**Chronic restraint stress and caecal metabolites in male rats (positive mode)**

Male rats were restrained daily for four weeks as a model of chronic psychological stress, which raised circulating cortisol and catecholamines and slowed weight gain. Their caecal contents were compared with those of unstressed controls by untargeted LC-MS in positive ion mode. All animals were fasted for 12 hours before sampling.

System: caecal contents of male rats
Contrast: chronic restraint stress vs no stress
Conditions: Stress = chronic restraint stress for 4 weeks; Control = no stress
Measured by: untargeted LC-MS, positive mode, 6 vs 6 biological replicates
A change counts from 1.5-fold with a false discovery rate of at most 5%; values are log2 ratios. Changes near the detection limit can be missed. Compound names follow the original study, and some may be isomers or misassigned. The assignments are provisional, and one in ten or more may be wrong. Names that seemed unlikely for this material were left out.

Of 37 compounds compared, none was higher and 22 lower in “Stress” than in “Control”.

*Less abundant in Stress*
Leu-Lys | -2.0, 6/6 agree, q=0.03
Leu-Leu | -1.4, 5/6 agree, q=0.03
Lys-Ile | -1.3, 5/6 agree, q=0.03
Choline | -1.2, 6/6 agree, q=0.04
Thr-Leu | -1.2, 5/6 agree, q=0.03
Ile-Arg | -1.2, 5/6 agree, q=0.03
12,13-DiHOME | -1.2, 6/6 agree, q=0.04
Ile-Thr | -1.2, 6/6 agree, q=0.03
LPC 15:0 | -1.2, 5/6 agree, q=0.04
Val-Phe | -1.1, 6/6 agree, q=0.03
Histidine | -1.1, 5/6 agree, q=0.04
Urocanic acid | -1.0, 6/6 agree, q=0.03
Lys-Val | -1.0, 6/6 agree, q=0.03
Thr-Pro | -1.0, 6/6 agree, q=0.03
Hypoxanthine | -1.0, 6/6 agree, q=0.03
Glycine | -0.9, 6/6 agree, q=0.03
Phe-Thr | -0.9, 6/6 agree, q=0.03
Met-Pro | -0.9, 6/6 agree, q=0.03
His-Leu | -0.9, 6/6 agree, q=0.04
Carnitine | -0.8, 6/6 agree, q=0.03
Leu-Asp | -0.7, 6/6 agree, q=0.05
Asn-Lys | -0.7, 6/6 agree, q=0.04

Every metabolite that passed the test was lower after stress, and most are short dipeptides such as Leu-Lys, Leu-Leu and Lys-Ile, together with free histidine, glycine and choline. This points to less protein-derived peptide material in the caecum, which could stem from changes in food intake, digestion or microbial proteolysis. Caecal metabolites come from both host and bacteria, so stress-related shifts in the microbiota may contribute.